Gln-Phe

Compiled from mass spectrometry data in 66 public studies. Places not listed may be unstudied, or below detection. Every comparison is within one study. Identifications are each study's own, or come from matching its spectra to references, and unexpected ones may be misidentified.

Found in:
  feces (Mus musculus) | 8 studies
  colon contents (Mus musculus) | 5 studies
  feces (Homo sapiens) | 4 studies
  saliva (Homo sapiens) | 3 studies
  cecal contents (Mus musculus) | 3 studies
  leaf (Arabidopsis thaliana) | 2 studies
  intestinal contents (Mus musculus) | 2 studies
  liver (Mus musculus) | 2 studies
  colon (Mus musculus) | 2 studies
  cecal contents (Rattus norvegicus) | 2 studies
  intestinal contents (Acrossocheilus fasciatus) | 1 study
  salivary gland (Aedes aegypti) | 1 study
  feces (Andrias davidianus) | 1 study
  hemolymph (Apis mellifera) | 1 study
  liver (Aquarana catesbeiana) | 1 study
  leaf (Arabidopsis thaliana with Botrytis cinerea) | 1 study
  whole plant (Arabidopsis thaliana) | 1 study
  leaf (Arabidopsis thaliana with Pseudomonas syringae) | 1 study
  fruiting body (Auricularia heimuer) | 1 study
  cultured cells (Bacillus siamensis) | 1 study
  MDBK cells (Bos taurus) | 1 study
  feces (Bos taurus) | 1 study
  rumen fluid (Capra hircus) | 1 study
  pistil (Clematis) | 1 study
  hindgut (Cyprinus carpio) | 1 study
  hindgut (Cyprinus carpio with Aeromonas hydrophila) | 1 study
  intestinal contents (Cyprinus carpio) | 1 study
  bulbil (Dioscorea polystachya) | 1 study
  cecal contents (Gallus gallus) | 1 study
  jejunal contents (Gallus gallus) | 1 study
  tuber (Gastrodia elata with Heyndrickxia coagulans) | 1 study
  root (Glycine max) | 1 study
  seed (Glycine max) | 1 study
  HCT116 cells (Homo sapiens) | 1 study
  intestinal contents (Micropterus salmoides) | 1 study
  feces (Mus musculus with Romboutsia ilealis) | 1 study
  blood serum (Mus musculus) | 1 study
  colonic contents (Mus musculus) | 1 study
  mycelium (Penicillium italicum) | 1 study
  feces (Rattus norvegicus) | 1 study
  esophagus (Rattus norvegicus) | 1 study
  intestinal contents (Siniperca chuatsi) | 1 study
  feces (Trachemys scripta elegans) | 1 study
  mycelium (Verticillium dahliae) | 1 study

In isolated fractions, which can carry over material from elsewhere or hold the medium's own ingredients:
  cell suspension culture, soluble fraction (Arabidopsis thaliana) | 1 study
  cultured cells, culture medium (Enterococcus faecium) | 1 study
  cultured cells, culture medium (Gordonia sp. HAEJ-1) | 1 study
  Caco-2 cells, culture medium (Homo sapiens) | 1 study
  cultured cells, culture medium (Lacticaseibacillus rhamnosus) | 1 study
  cultured cells, culture medium (Leucobacter sp. HA-1 with Gordonia sp. HAEJ-1) | 1 study

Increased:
  caecal contents of juvenile BALB/c mice; LPS+OVA airway inflammation vs PBS control, females: 1.9x (n=5)
  roots of Glycine max plants at 85 days; high-protein low-oil substitution line vs Suinong14: 2.8x (n=6)

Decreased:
  bulbils of field-grown Tiegun yam (Dioscorea polystachya); expansion stage (115 days) vs initiation stage (70 days): 8.1x (n=6)